Small molecules in faeces of control Sprague-Dawley rats, negative-ion LC-MS

Fresh faecal pellets were collected from male Sprague-Dawley rats that served as controls in a colitis study. They received a vehicle enema instead of trinitrobenzenesulfonic acid (TNBS), followed by distilled water by gavage for 10 days. The faecal extracts were profiled by reverse-phase liquid chromatography-mass spectrometry in negative ion mode.

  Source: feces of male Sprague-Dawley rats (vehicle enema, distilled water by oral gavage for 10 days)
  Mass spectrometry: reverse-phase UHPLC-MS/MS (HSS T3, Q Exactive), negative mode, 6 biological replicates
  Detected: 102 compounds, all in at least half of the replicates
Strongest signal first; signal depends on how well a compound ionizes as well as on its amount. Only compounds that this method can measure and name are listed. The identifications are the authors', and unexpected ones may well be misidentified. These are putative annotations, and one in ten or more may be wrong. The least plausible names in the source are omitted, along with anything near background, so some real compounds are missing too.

1. 3,7-Dihydroxy-12-oxocholanoic acid
2. 7-Hydroxy-3-oxocholanoic acid
3. Deoxycholic acid
4. Phenyllactic acid
5. 7-Ketodeoxycholic acid
6. N-Acetylneuraminic acid
7. N-Acetylglucosamine
8. 7-Ketolithocholic acid
9. 3beta-Hydroxy-12-oxo-5beta-cholanoic acid
10. Deoxyuridine
11. Deoxyinosine
12. Leu-Phe
13. Galactose
14. Gluconic acid
15. Glucose
16. Glucuronic acid
17. CAR 3:0
18. Pseudouridine
19. Quinic acid
20. Phenylalanine
21. His-Phe
22. Uric acid
23. Hydroxypropionic acid
24. Deoxyadenosine
25. 9,10-DiHOME
26. Tyrosine
27. Enterolactone
28. 2-Oxoglutaric acid
29. Inosine
30. Ferulic acid
31. Trp-Trp
32. Maltotriose
33. Uridine
34. Taurodeoxycholic acid
35. Thr-Met
36. Palmitic acid
37. Asp-Ile
38. Riboflavin
39. Undecanedioic acid
40. LPC 16:0
41. LPC 18:0
42. Hexadecanedioic acid
43. Tryptophan
44. Glu-Gln
45. Glu-Ala
46. Xanthurenic acid
47. LPE 18:0
48. His-Leu
49. Xanthosine
50. Hippuric acid
51. Gly-Hyp
52. Kynurenic acid
53. Tauroursodeoxycholic acid
54. 3-Hydroxyphenylacetic acid
55. 9-HODE
56. Tetradecanedioic acid
57. 7alpha-Hydroxy-3,12-dioxo-5beta-cholan-24-oic acid
58. Serine
59. 7,12-Diketolithocholic acid
60. Phosphoserine  found in 5 of 6
61. Pro-Phe
62. beta-Alanine
63. LPE 18:1
64. Pro-Tyr
65. Phenylpyruvic acid
66. Ile-Leu
67. LPC 18:1
68. Ile-His
69. Val-Thr
70. Met-Met
71. Deoxycytidine
72. 5'-Methylthioadenosine
73. N-Acetyltryptophan
74. Ser-Ile
75. Gly-Leu
76. Leu-Thr
77. Ala-Phe
78. 4-Ethylphenyl sulfate
79. Allolithocholic acid
80. N-Acetylleucine
81. 5-Hydroxytryptophan
82. Glu-Leu
83. Phe-Ser
84. Indolelactic acid
85. Leu-Asn
86. N-Acetyltyrosine
87. 3,4-Dihydroxyphenylacetic acid
88. Lithocholic acid
89. Ala-Ile
90. LPC 18:2
91. Phe-Gly
92. Phe-Val
93. Indoxyl sulfate
94. Ile-Arg
95. LPE 16:1
96. LPC 20:4  found in 4 of 6
97. Val-Asn
98. Asn-Phe
99. Gly-Lys
100. Val-Phe  found in 5 of 6
101. Gln-Val
102. LPC 14:0

Secondary bile acids dominate the top of the list, including oxo- and hydroxy-cholanoic acids, deoxycholic acid and 7-ketodeoxycholic acid, as expected for faeces shaped by gut bacteria. Microbial and diet-derived compounds such as phenyllactic acid, enterolactone, ferulic acid and quinic acid also appear, so part of the profile reflects the chow rather than the host.